**TG 14:0_16:0_18:1**

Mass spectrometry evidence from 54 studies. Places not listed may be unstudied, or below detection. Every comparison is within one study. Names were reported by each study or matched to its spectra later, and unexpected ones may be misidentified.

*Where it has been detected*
  blood plasma (Homo sapiens) — 7 studies
  liver (Mus musculus) — 5 studies
  blood serum (Homo sapiens) — 4 studies
  blood plasma (Mus musculus) — 3 studies
  cultured cells (Emiliania huxleyi) — 2 studies
  heart (Mus musculus) — 2 studies
  skin (Mus musculus) — 2 studies
  coelomic fluid (Azumapecten farreri) — 1 study
  wing (Bombyx mori) — 1 study
  kidney marrow (Danio rerio) — 1 study
  whole adult (Drosophila melanogaster) — 1 study
  cultured cells (Emiliania huxleyi with Emiliania huxleyi virus) — 1 study
  blood serum (Gallus gallus) — 1 study
  peripheral blood mononuclear cells (Homo sapiens) — 1 study
  HCT116 cells (Homo sapiens) — 1 study
  iPSC-derived brain organoids (Homo sapiens) — 1 study
  breast cancer cell lines (Homo sapiens) — 1 study
  LIM1215 cells (Homo sapiens) — 1 study
  HEC-1-B cells (Homo sapiens) — 1 study
  breast milk (Homo sapiens) — 1 study
  tear fluid (Homo sapiens) — 1 study
  gingiva (Homo sapiens) — 1 study
  meningioma (Homo sapiens) — 1 study
  OVCAR-8 cells (Homo sapiens) — 1 study
  786-O cells (Homo sapiens) — 1 study
  corpus callosum (Homo sapiens) — 1 study
  PANC-1 cells (Homo sapiens) — 1 study
  SW1990 cells (Homo sapiens) — 1 study
  skin wound (Mus musculus) — 1 study
  colon (Mus musculus) — 1 study
  hepatocytes (Mus musculus) — 1 study
  milk (Mus musculus) — 1 study
  renal proximal tubule cells (Mus musculus) — 1 study
  kidney (Mus musculus) — 1 study
  cerebral cortex (Mus musculus) — 1 study
  retina (Mus musculus) — 1 study
  cultured cells (Mycobacterium smegmatis) — 1 study
  skeletal muscle satellite cells (Ovis aries) — 1 study
  backfat (Sus scrofa) — 1 study
  liver (Sus scrofa) — 1 study
  larva (Tenebrio molitor) — 1 study

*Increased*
  two-hit HFpEF (high-fat diet + L-NAME) vs control, in heart tissue of mice: 2.5× (n=3)
  MBOAT7 sgRNA vs non-targeting sgRNA, both with empty vector, in human OVCAR-8 ovarian carcinoma cells: 1.6× (n=3)

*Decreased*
  dry eye disease vs healthy, in human tear fluid collected on Schirmer strips: 2.1× (n=3)